TG 18:1_18:1_22:4

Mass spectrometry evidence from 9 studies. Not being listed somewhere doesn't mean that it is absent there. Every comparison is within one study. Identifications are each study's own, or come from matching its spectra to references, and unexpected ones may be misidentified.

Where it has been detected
• blood plasma (Homo sapiens) — 1 study
• gingiva (Homo sapiens) — 1 study
• OVCAR-8 cells (Homo sapiens) — 1 study
• 786-O cells (Homo sapiens) — 1 study
• PANC-1 cells (Homo sapiens) — 1 study
• blood plasma (Mus musculus) — 1 study
• colon (Mus musculus) — 1 study
• heart (Mus musculus) — 1 study
• liver (Mus musculus) — 1 study
• liver (Sus scrofa) — 1 study